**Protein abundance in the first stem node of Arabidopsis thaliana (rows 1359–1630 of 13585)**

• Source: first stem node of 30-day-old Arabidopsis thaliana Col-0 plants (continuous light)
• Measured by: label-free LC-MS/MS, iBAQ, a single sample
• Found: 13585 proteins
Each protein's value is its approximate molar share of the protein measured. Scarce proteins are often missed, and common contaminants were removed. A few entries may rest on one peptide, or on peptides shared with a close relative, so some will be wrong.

• SGT1B (Protein SGT1 homolog B) [Q9SUT5]  130 ppm
• AT5G63620  130 ppm
• UBC13 (Ubiquitin-conjugating enzyme E2 13) [Q42541]  130 ppm
• HSBP (Heat shock factor-binding protein) [Q8GW48]  130 ppm
• HISN4 (Imidazole glycerol phosphate synthase hisHF, chloroplastic) [Q9SZ30]  130 ppm
• 4CLL5 (Peroxisomal OPC-8:0-CoA ligase 1) [Q84P21]  130 ppm
• ACO4 (1-aminocyclopropane-1-carboxylate oxidase 4) [Q06588]  130 ppm
• rps8 (Small ribosomal subunit protein uS8c) [P56801]  130 ppm
• UPP (Uracil phosphoribosyltransferase, chloroplastic) [Q9M336]  130 ppm
• AT5G62350  130 ppm
• At3g57890 (TBCC domain-containing protein 1) [AT3G57890]  130 ppm
• At1g01800 (NAD(P)-binding Rossmann-fold superfamily protein) [AT1G01800]  130 ppm
• VHA-G2 (V-type proton ATPase subunit G2) [O82629]  130 ppm
• At4g13780 (Methionine--tRNA ligase, cytoplasmic) [Q9SVN5]  130 ppm
• FBA5 (Fructose-bisphosphate aldolase 5, cytosolic) [O65581]  130 ppm
• TSN2 (Ribonuclease TUDOR 2) [Q9FLT0]  130 ppm
• DRG1 (Developmentally-regulated G-protein 1) [Q9LQK0]  130 ppm
• SYP71 (Syntaxin-71) [Q9SF29]  120 ppm
• CINV1 (Alkaline/neutral invertase CINV1) [Q9LQF2]  120 ppm
• TIF3C1 (Eukaryotic translation initiation factor 3 subunit C) [O49160]  120 ppm
• SCPL48 (Serine carboxypeptidase-like 48) [Q56WF8]  120 ppm
• RABA4A (Ras-related protein RABA4a) [Q9FJN8]  120 ppm
• BFRUCT3 (Acid beta-fructofuranosidase 3, vacuolar) [Q43348]  120 ppm
• KDSA1 (2-dehydro-3-deoxyphosphooctonate aldolase 1) [Q9AV97]  120 ppm
• IQD28 (Protein IQ-DOMAIN 28) [Q8GZ87]  120 ppm
• rps14 (Small ribosomal subunit protein uS14c) [P56804]  120 ppm
• GLCNAC1PUT1 (UDP-N-acetylglucosamine diphosphorylase 1) [Q940S3]  120 ppm
• PHOS32 (Universal stress protein PHOS32) [Q8VYN9]  120 ppm
• PRR1 (Pinoresinol reductase 1) [Q9FVQ6]  120 ppm
• PDIL5-2 (Protein disulfide-isomerase 5-2) [Q94F09]  120 ppm
• CPN10-2 (10 kDa chaperonin 2, chloroplastic) [O80504]  120 ppm
• At1g52510 ((thale cress) hypothetical protein) [AT1G52510]  120 ppm
• XBCP3 [AT1G09850]  120 ppm
• CRY2 (Cryptochrome-2) [Q96524]  120 ppm
• RD19A (Cysteine protease RD19A) [P43296]  120 ppm
• At1g12230 (transaldolase) [AT1G12230]  120 ppm
• RACK1C (Small ribosomal subunit protein RACK1x) [Q9LV28]  120 ppm
• At5g44400 (Berberine bridge enzyme-like 26) [Q9FKU8]  120 ppm
• At1g65820 (Glutathione S-transferase 3, mitochondrial) [AT1G65820]  120 ppm
• RAD23C (Ubiquitin receptor RAD23c) [Q84L31]  120 ppm
• VHA-F (V-type proton ATPase subunit F) [Q9ZQX4]  120 ppm
• SBT1.6 (Subtilisin-like protease SBT1.6) [O49607]  120 ppm
• PVA12 (Vesicle-associated protein 1-2) [Q9SHC8]  120 ppm
• At5g63680 (Pyruvate kinase) [AT5G63680]  120 ppm
• At5g48480 (Uncharacterized protein At5g48480) [Q9LV66]  120 ppm
• At2g33210 (Chaperonin CPN60-like 1, mitochondrial) [Q8L7B5]  120 ppm
• WLIM1 (LIM domain-containing protein WLIM1) [Q94JX5]  120 ppm
• At2g27140 (At2g27140) [AT2G27140]  120 ppm
• PXG4 (Probable peroxygenase 4) [Q9CAB7]  120 ppm
• PMDH1 (Malate dehydrogenase 1, peroxisomal) [O82399]  120 ppm
• CUT1 (3-ketoacyl-CoA synthase 6) [Q9XF43]  120 ppm
• BIP1 (Heat shock 70 kDa protein BIP1) [Q9LKR3]  120 ppm
• SEC24A (Protein transport protein SEC24 A) [Q9SFU0]  120 ppm
• At3g13560 (Glucan endo-1,3-beta-glucosidase 4) [Q94CD8]  120 ppm
• At5g16590 (Probable inactive receptor kinase At5g16590) [Q9FMD7]  120 ppm
• PCK1 (Phosphoenolpyruvate carboxykinase (ATP) 1) [Q9T074]  120 ppm
• FTSH5 (ATP-dependent zinc metalloprotease FTSH 5, chloroplastic) [Q9FH02]  120 ppm
• HSP70-7 (Heat shock 70 kDa protein 7, chloroplastic) [Q9LTX9]  120 ppm
• LACS8 (Long chain acyl-CoA synthetase 8) [Q9SJD4]  120 ppm
• ERD7 (Protein EARLY-RESPONSIVE TO DEHYDRATION 7, chloroplastic) [O48832]  120 ppm
• NSP4 (Thiohydroximate-O-sulfate sulfur/sulfate-lyase (nitrile-forming) NSP4) [O04316]  120 ppm
• MAP65-1 (65-kDa microtubule-associated protein 1) [Q9FLP0]  120 ppm
• At5g26710 (Glutamate--tRNA ligase, cytoplasmic) [O82462]  120 ppm
• At2g35810 (Ureidoglycolate hydrolase) [AT2G35810]  120 ppm
• PAE5 (Pectin acetylesterase 5) [Q9SR22]  120 ppm
• RGP5 (Probable UDP-arabinopyranose mutase 5) [Q9FFD2]  120 ppm
• APXT (L-ascorbate peroxidase T, chloroplastic) [Q42593]  120 ppm
• IBI1 (Aspartate--tRNA ligase 2, cytoplasmic) [Q9M084]  120 ppm
• GSDA (Guanosine deaminase) [Q94BU8]  120 ppm
• At2g05830 (Methylthioribose-1-phosphate isomerase) [Q9ZUG4]  120 ppm
• FMOGS-OX3 (Flavin-containing monooxygenase FMO GS-OX3) [Q9SXE1]  120 ppm
• RPS16C (Small ribosomal subunit protein uS9x) [Q42340]  120 ppm
• CHLI2 (Magnesium-chelatase subunit ChlI-2, chloroplastic) [Q5XF33]  120 ppm
• At1g29660 (GDSL esterase/lipase At1g29660) [Q9C7N5]  120 ppm
• At3g13860 (Chaperonin CPN60-like 2, mitochondrial) [Q93ZM7]  120 ppm
• HEXO1 (Beta-hexosaminidase 1) [A7WM73]  120 ppm
• UGT74C1 (UDP-glycosyltransferase 74C1) [Q9SKC1]  120 ppm
• VAMP713 (Vesicle-associated membrane protein 713) [Q9LFP1]  120 ppm
• UVR8 (Ultraviolet-B receptor UVR8) [Q9FN03]  120 ppm
• AT1G29250  120 ppm
• NHL3 (NDR1/HIN1-like protein 3) [Q9FNH6]  120 ppm
• MSR4 (Peptide methionine sulfoxide reductase A4, chloroplastic) [P54150]  120 ppm
• TMN7 (Transmembrane 9 superfamily member 7) [Q9LIC2]  120 ppm
• GDH1 (Glutamate dehydrogenase 1) [Q43314]  120 ppm
• APK1 (Adenylyl-sulfate kinase 1, chloroplastic) [Q43295]  120 ppm
• PAA1 (Proteasome subunit alpha type-6-A) [O81146]  120 ppm
• emb2734 [AT5G19820]  120 ppm
• NOP56 [AT1G56110]  120 ppm
• At4g21105 (Cytochrome-c oxidase/ electron carrier) [AT4G21105]  120 ppm
• CP33 (RNA-binding protein CP33, chloroplastic) [Q39061]  120 ppm
• ADNT1 (Mitochondrial adenine nucleotide transporter ADNT1) [O04619]  120 ppm
• DDI1 (Protein DNA-DAMAGE INDUCIBLE 1) [Q1EBV4]  120 ppm
• UREG (Urease accessory protein G) [O64700]  120 ppm
• NIT2 (Nitrilase 2) [P32962]  120 ppm
• OST3B (Probable dolichyl-diphosphooligosaccharide--protein glycosyltransferase subunit 3B) [Q9SYB5]  110 ppm
• ERD15 (Protein EARLY RESPONSIVE TO DEHYDRATION 15) [Q39096]  110 ppm
• FLA15 (Fasciclin-like arabinogalactan protein 15) [Q9FT45]  110 ppm
• MPH1 (Protein MAINTENANCE OF PSII UNDER HIGH LIGHT 1) [Q9FL44]  110 ppm
• TIC55 (Protein TIC 55, chloroplastic) [Q9SK50]  110 ppm
• RPL10 (Large ribosomal subunit protein uL10c) [Q9FY50]  110 ppm
• GLB1 (Nitrogen regulatory protein P-II homolog) [Q9ZST4]  110 ppm
• EXPB3 (Expansin-B3) [Q9M0I2]  110 ppm
• AMY3 (Alpha-amylase 3, chloroplastic) [Q94A41]  110 ppm
• RABA2C (Ras-related protein RABA2c) [Q96283]  110 ppm
• UXS6 (UDP-glucuronic acid decarboxylase 6) [Q9ZV36]  110 ppm
• ALDH2C4 (Aldehyde dehydrogenase family 2 member C4) [Q56YU0]  110 ppm
• SEC31B (Protein transport protein SEC31 homolog B) [Q8L611]  110 ppm
• At2g21390 (Coatomer subunit alpha-2) [Q9SJT9]  110 ppm
• At5g40450 (Uncharacterized protein At5g40450) [AT5G40450]  110 ppm
• DPE2 (4-alpha-glucanotransferase DPE2) [Q8RXD9]  110 ppm
• SCPL35 (Serine carboxypeptidase-like 35) [Q9LEY1]  110 ppm
• At3g62360 (Uncharacterized protein At3g62360) [AT3G62360]  110 ppm
• EXPA15 (Expansin-A15) [O80622]  110 ppm
• AT4G17100  110 ppm
• RPS16-1 (Small ribosomal subunit protein bS16cy) [O65686]  110 ppm
• At2g39080 (Uncharacterized protein At2g39080) [AT2G39080]  110 ppm
• ACBP4 (Acyl-CoA-binding domain-containing protein 4) [Q9MA55]  110 ppm
• At1g12570 (At1g12570) [AT1G12570]  110 ppm
• AGAL2 (Alpha-galactosidase 2) [Q8RX86]  110 ppm
• DEK3 (DEK domain-containing chromatin-associated protein 3) [Q9SUA1]  110 ppm
• KPNB1 (Importin subunit beta-1) [Q9FJD4]  110 ppm
• GSL-OH (Probable 2-oxoacid dependent dioxygenase) [Q9SKK4]  110 ppm
• ACA8 (Calcium-transporting ATPase 8, plasma membrane-type) [Q9LF79]  110 ppm
• AT3G61820  110 ppm
• RPS9 (Small ribosomal subunit protein uS9c) [Q9XJ27]  110 ppm
• RPS3A (Small ribosomal subunit protein uS3z) [Q9SIP7]  110 ppm
• At4g18440 (Adenylosuccinate lyase) [AT4G18440]  110 ppm
• At2g02050 (NADH dehydrogenase [ubiquinone] 1 beta subcomplex subunit 7) [Q9SKC9]  110 ppm
• AIG2LB (AIG2-like protein B) [Q9FIX1]  110 ppm
• At3g07680 (Transmembrane emp24 domain-containing protein p24beta2) [Q9S7M9]  110 ppm
• RH11 (DEAD-box ATP-dependent RNA helicase 11) [Q8LA13]  110 ppm
• At4g36750 (Probable NAD(P)H dehydrogenase (quinone) FQR1-like 2) [O23207]  110 ppm
• NEET (CDGSH iron-sulfur domain-containing protein NEET) [Q9FLI7]  110 ppm
• FBA4 (Fructose-bisphosphate aldolase 4, cytosolic) [F4KGQ0]  110 ppm
• UGT78D1 (Flavonol-3-O-rhamnosyltransferase) [Q9S9P6]  110 ppm
• PPI1 (Proton pump-interactor 1) [O23144]  110 ppm
• At3g12050 (Uncharacterized protein At3g12050) [AT3G12050]  110 ppm
• AAE3 (Oxalate--CoA ligase) [Q9SMT7]  110 ppm
• AMY1 (Alpha-amylase 1) [Q8VZ56]  110 ppm
• RPN8A (26S proteasome non-ATPase regulatory subunit 7 homolog A) [O24412]  110 ppm
• At4g34215 (Probable carbohydrate esterase At4g34215) [Q8L9J9]  110 ppm
• At5g12950 (Proline-tRNA ligase (DUF1680)) [AT5G12950]  110 ppm
• HDT3 (Histone deacetylase HDT3) [Q9LZR5]  110 ppm
• At5g14590 (Isocitrate dehydrogenase [NADP], chloroplastic/mitochondrial) [Q8LPJ5]  110 ppm
• PRP19B (Pre-mRNA-processing factor 19 homolog 2) [O22785]  110 ppm
• ARGAH2 (Arginase 2, chloroplastic/mitochondrial) [Q9ZPF5]  110 ppm
• LYM2 (LysM domain-containing GPI-anchored protein 2) [O23006]  110 ppm
• NHL1 (NDR1/HIN1-like protein 1) [Q9SRN0]  110 ppm
• SYP22 (Syntaxin-22) [P93654]  110 ppm
• SKD1 (Protein SUPPRESSOR OF K(+) TRANSPORT GROWTH DEFECT 1) [Q9ZNT0]  110 ppm
• RRF (Ribosome-recycling factor, chloroplastic) [Q9M1X0]  110 ppm
• RPS29A (Small ribosomal subunit protein uS14z/uS14y/uS14x) [Q680P8]  110 ppm
• RPL31B (Large ribosomal subunit protein eL31y) [Q9STR1]  110 ppm
• EIF4A3 (Eukaryotic initiation factor 4A-III homolog) [Q94A52]  110 ppm
• ORP3C (Oxysterol-binding protein-related protein 3C) [Q93Y40]  110 ppm
• UBP6 (Ubiquitin carboxyl-terminal hydrolase 6) [Q949Y0]  110 ppm
• At1g02335 (Germin-like protein subfamily 2 member 2) [Q9FZ27]  110 ppm
• ERDJ3B (DnaJ protein ERDJ3B) [Q9LZK5]  110 ppm
• At5g18970 ((thale cress) hypothetical protein) [AT5G18970]  110 ppm
• STP1 (Sugar transport protein 1) [P23586]  110 ppm
• UCH3 (Ubiquitin carboxyl-terminal hydrolase 3) [Q8GWE1]  110 ppm
• GPX1 (Phospholipid hydroperoxide glutathione peroxidase 1, chloroplastic) [P52032]  110 ppm
• SEC13B (Protein transport protein SEC13 homolog B) [O64740]  110 ppm
• NAP1;1 (Nucleosome assembly protein 1;1) [Q9SZI2]  110 ppm
• HIPP26 (Heavy metal-associated isoprenylated plant protein 26) [Q9SZN7]  110 ppm
• At5g48900 (Probable pectate lyase 20) [Q93WF1]  110 ppm
• FTSZ1 (Cell division protein FtsZ homolog 1, chloroplastic) [Q42545]  110 ppm
• EMB1241 [AT5G17710]  110 ppm
• PORC (Protochlorophyllide reductase C, chloroplastic) [O48741]  110 ppm
• At1g47710 (Serpin-ZX) [Q9S7T8]  110 ppm
• At3g22850 ((thale cress) hypothetical protein) [AT3G22850]  110 ppm
• ARAC5 (Rac-like GTP-binding protein ARAC5) [Q38937]  110 ppm
• At5g44320 (Eukaryotic translation initiation factor 3 subunit D) [AT5G44320]  110 ppm
• At2g20490 (H/ACA ribonucleoprotein complex subunit 3-like protein) [Q93XX8]  110 ppm
• OST1A (Dolichyl-diphosphooligosaccharide--protein glycosyltransferase subunit 1A) [Q9SFX3]  110 ppm
• FAP1 (Fatty-acid-binding protein 1) [Q9M1X2]  110 ppm
• RD19C (Probable cysteine protease RD19C) [Q9SUL1]  110 ppm
• TOC34 (Translocase of chloroplast 34, chloroplastic) [Q38906]  110 ppm
• At4g02530 (Thylakoid lumenal 16.5 kDa protein, chloroplastic) [O22773]  110 ppm
• At2g31490 (At2g31490) [AT2G31490]  110 ppm
• EMB1027 (Arginine--tRNA ligase, chloroplastic/mitochondrial) [O23247]  110 ppm
• At5g42765 (Uncharacterized protein) [AT5G42765]  110 ppm
• RSZ22 (Serine/arginine-rich splicing factor RSZ22) [O81126]  110 ppm
• PRA1B4 (PRA1 family protein B4) [O80915]  110 ppm
• At1g67360 (REF/SRPP-like protein At1g67360) [Q9FYF7]  110 ppm
• At3g23300 (Probable methyltransferase PMT1) [Q8H118]  110 ppm
• FAH (Fumarylacetoacetase) [Q8RW90]  110 ppm
• MAP2B (Methionine aminopeptidase 2B) [Q56Y85]  110 ppm
• RBP45A (Polyadenylate-binding protein RBP45A) [Q9FPJ8]  110 ppm
• At3g53980 ((thale cress) hypothetical protein) [AT3G53980]  110 ppm
• CHLI1 (Magnesium-chelatase subunit ChlI-1, chloroplastic) [P16127]  100 ppm
• RD29A (Low-temperature-induced 78 kDa protein) [Q06738]  100 ppm
• UXS2 (UDP-glucuronic acid decarboxylase 2) [Q9LZI2]  100 ppm
• EIF6-2 (Eukaryotic translation initiation factor 6-2) [Q9M060]  100 ppm
• AT5G41970  100 ppm
• AATP1 (ADP,ATP carrier protein 1, chloroplastic) [Q39002]  100 ppm
• PER50 (Peroxidase 50) [Q43731]  100 ppm
• TUBA1 (Tubulin alpha-1 chain) [P11139]  100 ppm
• ALPHAC-AD (AP-2 complex subunit alpha-2) [Q8LPK4]  100 ppm
• RABF1 (Ras-related protein RABF1) [Q9CB01]  100 ppm
• AXR4 (Protein AUXIN RESPONSE 4) [Q9FZ33]  100 ppm
• DRT102 (DNA damage-repair/toleration protein DRT102) [Q05212]  100 ppm
• At1g21680 (DPP6 N-terminal domain-like protein) [AT1G21680]  100 ppm
• AT3G23570  100 ppm
• DJ1D (Protein DJ-1 homolog D) [Q9M8R4]  100 ppm
• PGMP (Phosphoglucomutase, chloroplastic) [Q9SCY0]  100 ppm
• RPN7 (26S proteasome non-ATPase regulatory subunit 6 homolog) [Q93Y35]  100 ppm
• rps15 (Small ribosomal subunit protein uS15c) [P56805]  100 ppm
• VTC4 (Inositol-phosphate phosphatase) [Q9M8S8]  100 ppm
• STIC2 (Nucleoid-associated protein At2g24020, chloroplastic) [O82230]  100 ppm
• At2g40290 (Eukaryotic translation initiation factor 2 subunit alpha homolog) [Q9SIZ2]  100 ppm
• AT1G03220  100 ppm
• DAPB1 (4-hydroxy-tetrahydrodipicolinate reductase 1, chloroplastic) [O80574]  100 ppm
• RPL7AA (Large ribosomal subunit protein eL8z) [P49692]  100 ppm
• AT3G47800  100 ppm
• At2g27680 (At2g27680/F15K20.22) [AT2G27680]  100 ppm
• LTPG11 (Non-specific lipid transfer protein GPI-anchored 11) [Q9ZQI8]  100 ppm
• PFK3 (ATP-dependent 6-phosphofructokinase 3) [Q94AA4]  100 ppm
• AGD5 (ADP-ribosylation factor GTPase-activating protein AGD5) [Q9FL69]  100 ppm
• At3g47590 (Alpha/beta-Hydrolases superfamily protein) [AT3G47590]  100 ppm
• AT4G17720  100 ppm
• RPL13 (Large ribosomal subunit protein uL13c) [Q9SYL9]  100 ppm
• NADP-ME1 (NADP-dependent malic enzyme 1) [O82191]  100 ppm
• TMN11 (Transmembrane 9 superfamily member 11) [Q9FYQ8]  100 ppm
• 4CLL9 (4-coumarate--CoA ligase-like 9) [Q84P23]  100 ppm
• At5g13200 (GEM-like protein 5) [Q9LYV6]  100 ppm
• At1g72550 (Phenylalanine--tRNA ligase beta subunit, cytoplasmic) [Q9SGE9]  100 ppm
• AT5G59613  100 ppm
• SCPL7 (Serine carboxypeptidase-like 7) [Q9SQX6]  100 ppm
• CDA1 (Cytidine deaminase 1) [O65896]  100 ppm
• FAX3 (Protein FATTY ACID EXPORT 3, chloroplastic) [Q9ZVH7]  100 ppm
• CYN (Cyanate hydratase) [O22683]  100 ppm
• At5g17000 (2-alkenal reductase [NAD(P)(+)]) [AT5G17000]  100 ppm
• SFR2 (Galactolipid galactosyltransferase SFR2, chloroplastic) [Q93Y07]  100 ppm
• At1g52730 (Serine-threonine kinase receptor-associated protein) [AT1G52730]  100 ppm
• At3g18280 ((thale cress) hypothetical protein) [AT3G18280]  100 ppm
• PRA1B1 (PRA1 family protein B1) [Q9LYN0]  100 ppm
• PER12 (Peroxidase 12) [Q96520]  100 ppm
• SR34 (Serine/arginine-rich-splicing factor SR34) [O22315]  100 ppm
• PDH-E1 BETA (Pyruvate dehydrogenase E1 component subunit beta-2, chloroplastic) [Q9C6Z3]  100 ppm
• At2g29340 (Tropinone reductase homolog At2g29340) [F4IKM1]  100 ppm
• At1g51060 (Probable histone H2A.1) [Q9C681]  100 ppm
• KDSB (3-deoxy-manno-octulosonate cytidylyltransferase, mitochondrial) [Q9C920]  99 ppm
• PGRL1B (PGR5-like protein 1B, chloroplastic) [Q8GYC7]  99 ppm
• At2g33220 (NADH dehydrogenase [ubiquinone] 1 alpha subcomplex subunit 13-B) [O49313]  99 ppm
• ALDH2B7 (Aldehyde dehydrogenase family 2 member B7, mitochondrial) [Q8S528]  99 ppm
• PHB2 (Prohibitin-2, mitochondrial) [Q9ZNT7]  99 ppm
• At5g11560 (ER membrane protein complex subunit 1) [AT5G11560]  99 ppm
• At4g20830 (Berberine bridge enzyme-like 19) [Q9SVG4]  99 ppm
• CSP2 (Cold shock protein 2) [Q41188]  99 ppm
• At2g25970 (K Homology domain-containing protein) [AT2G25970]  99 ppm
• At4g29120 (Probable 3-hydroxyisobutyrate dehydrogenase-like 1, mitochondrial) [Q9SZE1]  99 ppm
• RPL13D (Large ribosomal subunit protein eL13x) [Q9FF90]  98 ppm
• At3g57050 (Cystathionine beta-lyase, chloroplastic) [P53780]  98 ppm
• PYL1 (Abscisic acid receptor PYL1) [Q8VZS8]  98 ppm
• ISS1 (Aromatic aminotransferase ISS1) [Q9C969]  98 ppm
• At2g42690 (Phospholipase A1-IIdelta) [Q9SJI7]  98 ppm
• At3g07470 (DUF538 family protein) [AT3G07470]  98 ppm
• CIP7 (COP1-interacting protein 7) [O80386]  98 ppm
• At3g07010 (Probable pectate lyase 8) [Q9M8Z8]  98 ppm
• DRP1E (Phragmoplastin DRP1E) [Q9FNX5]  97 ppm
• U2AF35A (Splicing factor U2af small subunit A) [Q9S709]  97 ppm
• RPL10A (Large ribosomal subunit protein uL16z) [Q93VT9]  97 ppm
• PER53 (Peroxidase 53) [Q42578]  97 ppm
• CHC1 (Clathrin heavy chain 1) [Q0WNJ6]  97 ppm
• UAH (Ureidoglycolate hydrolase) [Q8VXY9]  97 ppm
• TIC62 (Protein TIC 62, chloroplastic) [Q8H0U5]  97 ppm
• BASS2 (Sodium/pyruvate cotransporter BASS2, chloroplastic) [Q1EBV7]  97 ppm
• IVD (Isovaleryl-CoA dehydrogenase, mitochondrial) [Q9SWG0]  97 ppm
• TWN2 (Valine--tRNA ligase, mitochondrial 1) [P93736]  96 ppm
• At2g18110 (Elongation factor 1-delta 2) [Q9SI20]  96 ppm
• MTN1 (5'-methylthioadenosine nucleosidase) [Q9T0I8]  96 ppm